Metabolites of uninfected human AGS gastric cells, with or without Latilactobacillus sakei (reverse-phase LC-MS, positive ion mode)

This page covers AGS cells, a human gastric adenocarcinoma line, grown without Helicobacter pylori. The cultures were either left untreated or exposed to the candidate probiotic Latilactobacillus sakei LZ217. Metabolites were extracted with aqueous methanol and profiled by untargeted reverse-phase LC-MS/MS in positive ion mode.

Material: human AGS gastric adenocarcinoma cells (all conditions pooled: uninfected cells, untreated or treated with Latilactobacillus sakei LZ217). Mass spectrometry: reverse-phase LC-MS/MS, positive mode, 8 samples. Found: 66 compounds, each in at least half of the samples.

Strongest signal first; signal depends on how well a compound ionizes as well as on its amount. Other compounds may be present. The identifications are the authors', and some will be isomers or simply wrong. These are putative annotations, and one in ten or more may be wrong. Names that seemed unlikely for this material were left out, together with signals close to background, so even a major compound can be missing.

- Pyroglutamic acid
- Phenylalanine
- Tryptophan
- Proline
- Arginine
- Tyrosine
- Valine
- Methionine
- Pantothenic acid
- Hypoxanthine
- Glutamine
- Glutamic acid
- Histidine
- Thymine
- Threonine
- Choline
- 5'-Methylthioadenosine
- Leu-Pro
- Guanine
- Ala-Pro
- CAR 10:0
- Creatine
- Glu-Gln
- Ala-Ile
- Deoxyadenosine
- MG 18:0
- N-Acetylaspartic acid
- Spermidine
- Dimethylarginine
- Glycerophosphocholine
- Thiamine
- Deoxycytidine
- Nicotinic acid
- Creatinine
- Gly-Leu
- Spermine
- Carnitine
- MG 16:0
- Nicotinamide
- Phosphoserine
- Cytidine
- Cystine
- Serine
- Ala-Ala
- Gly-Tyr
- N-Acetylglucosamine
- Uracil
- Gly-Phe
- Phosphocreatine
- Leu-Ala
- CMP
- FMN
- Ala-Tyr
- Glutathione disulfide
- MG 18:1
- gamma-Glu-Cys
- Cysteine
- Glutathione
- Deoxyguanosine
- Sphingosine
- Stearoyl ethanolamide
- Sphinganine
- NADH
- 1-Methyladenosine
- LPC 14:0
- CAR 18:1

After pyroglutamic acid, which can form from glutamine and glutamate during analysis, free amino acids such as phenylalanine, tryptophan, proline and arginine lead the list. 5'-Methylthioadenosine, a by-product of polyamine synthesis, also appears among the stronger signals. The pooled cultures include L. sakei-exposed samples, so two conditions and possibly some bacterial metabolites are mixed here.